## Small molecules in the cervix of pregnant sows fed a low-fibre diet (positive-ion LC-MS)

Cervical tissue was taken at euthanasia from Landrace x Yorkshire sows fed a low-fibre gestation diet (3.73% crude fibre) from breeding through the 114-day pregnancy. Metabolites were extracted with methanol and acetonitrile and profiled by untargeted reverse-phase LC-MS in positive ion mode. The study as a whole asked how dietary fibre and N-carbamylglutamate, a feed additive that promotes arginine synthesis, affect the uterine environment.

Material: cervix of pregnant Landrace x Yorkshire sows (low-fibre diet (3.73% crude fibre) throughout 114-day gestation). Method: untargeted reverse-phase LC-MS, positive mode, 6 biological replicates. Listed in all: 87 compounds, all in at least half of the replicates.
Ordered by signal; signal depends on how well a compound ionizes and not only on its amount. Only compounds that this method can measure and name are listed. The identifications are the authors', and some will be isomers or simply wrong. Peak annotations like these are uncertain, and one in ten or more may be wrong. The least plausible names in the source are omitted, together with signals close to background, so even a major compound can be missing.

Phenylacetylglycine; Creatine; Glutamic acid; Tyrosine; CAR 2:0; Glutamine; Valine; Hypoxanthine; Trimethylamine N-oxide; Methionine; Pro-Leu; Taurine; Carnitine; N6,N6,N6-Trimethyllysine; CAR 18:1; CAR 3:0; SDMA; Creatinine; CAR 16:0; CAR 18:2; 2-Methylguanosine; 4-Pyridoxic acid; LPC 16:0; CAR 5:0; Lysine; N-Acetyltryptophan; Kynurenine; CAR 6:0; Histidine.
gamma-Glu-Leu; CAR 4:0; Allantoin; Arginine; 1-Methylinosine; Adenosine; CAR 14:0; LPC 18:2; 1-Methylimidazoleacetic acid; GMP; CAR 12:0; Nicotinamide; 3-Methylhistidine; Cystine; N1-Acetylspermidine; Glucose 1-phosphate; CAR 14:1; AMP; Tiglylcarnitine; 5'-Methylthioadenosine; UMP; N-Acetylphenylalanine; N-Acetylleucine; Riboflavin; Glycerophosphoglycerol; 4-Acetamidobutanoic acid; 1-Methyladenosine; N4-Acetylcytidine; 5-Hydroxyindoleacetic acid.
CAR 18:0; N-Acetylglutamic acid; CAR 8:0; Sorbitol; 3-Ureidopropionic acid; Palmitoylethanolamide; Asp-Ile; N-Acetylarginine; Cytidine; Pro-Hyp; Phe-Pro; Cytosine; Biotin; Hyp-Gly; N-Acetyltyrosine; Ala-Leu; CAR 10:0; Sphingosine; Val-Pro; Uridine; N-Lactoyl-phenylalanine; N-Lactoyltyrosine; Phe-Ile; Guanidoacetic acid; Gly-Tyr; Nicotinic acid; Indole-3-acetic acid; Deoxyguanosine; Pyridoxal.

Phenylacetylglycine, a glycine conjugate formed from gut-microbial phenylacetate, heads the list. Creatine, free amino acids and a long series of acylcarnitines from acetyl- to oleoyl-carnitine dominate the rest, consistent with a tissue containing smooth muscle. Blood in the tissue probably contributes circulating compounds such as trimethylamine N-oxide.